== PE 34:3 ==

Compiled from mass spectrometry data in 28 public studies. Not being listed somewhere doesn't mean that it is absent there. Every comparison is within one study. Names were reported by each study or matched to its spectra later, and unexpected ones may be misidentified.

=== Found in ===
• root (Arabidopsis thaliana)	2 studies
• heart (Mus musculus)	2 studies
• whole body (Anopheles coluzzii with Plasmodium falciparum)	1 study
• shoot (Arabidopsis thaliana)	1 study
• seedling (Arabidopsis thaliana)	1 study
• wing (Bombyx mori)	1 study
• milk (Bos grunniens)	1 study
• milk (Bos taurus)	1 study
• milk (Bubalus bubalis)	1 study
• young adult (Caenorhabditis elegans)	1 study
• adult (Caenorhabditis elegans)	1 study
• milk (Camelus bactrianus)	1 study
• milk (Capra hircus)	1 study
• seed (Chenopodium formosanum)	1 study
• seed (Chenopodium quinoa)	1 study
• milk (Equus asinus)	1 study
• milk (Equus caballus)	1 study
• Huh7 cells (Homo sapiens)	1 study
• heart left ventricle (Homo sapiens)	1 study
• neuroblastoma PDX-derived organoid cells (Homo sapiens)	1 study
• A549 cells (Homo sapiens)	1 study
• blood plasma (Homo sapiens)	1 study
• breast milk (Homo sapiens)	1 study
• colorectal cancer organoids (Homo sapiens)	1 study
• esophageal squamous cell carcinoma cells (Homo sapiens)	1 study
• colon (Mus musculus)	1 study
• inner ear (Mus musculus)	1 study
• liver (Mus musculus)	1 study
• brown adipose tissue (Mus musculus)	1 study
• milk (Ovis aries)	1 study
• leaf (Solanum lycopersicum)	1 study
• fruit pericarp (Solanum lycopersicum)	1 study
• milk (Sus scrofa)	1 study
• ocean water column (microbial community)	1 study

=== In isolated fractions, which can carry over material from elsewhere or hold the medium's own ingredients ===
• hepatocytes, lipid droplets (Mus musculus)	1 study

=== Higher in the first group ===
• lymphatic endothelial cell ablation (Lyve1-DTA) vs Lyve1-tdTomato control, both after tooth extraction, in upper jaw bone around the first molar extraction site of 10-week-old mice: 9.8x (n=6)
• FACS sorting vs directly pelleted, in thioglycollate-elicited peritoneal macrophages of 12-week-old C57BL/6 mice: 2.1x (n=5)
• antibody staining plus FACS sorting vs directly pelleted, in thioglycollate-elicited peritoneal macrophages of 12-week-old C57BL/6 mice: 2.1x (n=5)
• tunicamycin (100 ng/ml) vs DMSO, wild type, in roots of 14-day-old Arabidopsis thaliana seedlings grown in vitro: 1.8x (n=6)
• tunicamycin (100 ng/ml) vs DMSO, ire1a ire1b double mutant, in roots of 14-day-old Arabidopsis thaliana seedlings grown in vitro: 2x (n=6)
• tunicamycin (100 ng/ml) vs DMSO, IRE1A-complemented double mutant, in roots of 14-day-old Arabidopsis thaliana seedlings grown in vitro: 1.8x (n=6)
• tunicamycin (100 ng/ml) vs DMSO, ire1a ire1b double mutant, in shoots of 14-day-old Arabidopsis thaliana seedlings grown in vitro: 1.8x (n=6)